== Lipid changes between early and mid embryogenesis in Anopheles gambiae control embryos ==

Embryos laid by blood-fed Anopheles gambiae females were collected 4–6 hours and 22–24 hours after oviposition and their lipids were profiled by LC-MS. The mothers had been injected with control double-stranded RNA against GFP. The comparison therefore follows normal lipid remodelling during the first day of mosquito embryonic development.

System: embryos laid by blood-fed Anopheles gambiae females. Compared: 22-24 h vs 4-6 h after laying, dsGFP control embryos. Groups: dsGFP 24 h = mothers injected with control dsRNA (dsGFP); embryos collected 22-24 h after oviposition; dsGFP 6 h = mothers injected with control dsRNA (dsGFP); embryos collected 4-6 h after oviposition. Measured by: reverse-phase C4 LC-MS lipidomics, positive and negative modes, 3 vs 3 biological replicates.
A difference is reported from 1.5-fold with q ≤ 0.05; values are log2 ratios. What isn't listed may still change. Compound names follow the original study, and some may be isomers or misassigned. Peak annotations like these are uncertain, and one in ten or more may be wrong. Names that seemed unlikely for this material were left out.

Of 57 compounds tested, 4 were higher and none lower in “dsGFP 24 h” than in “dsGFP 6 h”.

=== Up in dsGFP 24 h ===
Cer 14:1;O2/18:0: +3.5; HexCer 14:1;O2/20:0: +2.1; Cer 14:1;O2/20:0: +2.0; Cer 14:1;O2/22:0: +1.9.

The species that rise are ceramides and a hexosylceramide on a 14-carbon sphingoid base carrying one double bond. Such short sphingoid bases are characteristic of dipteran insects, and the rise may reflect active sphingolipid synthesis as embryonic tissues form.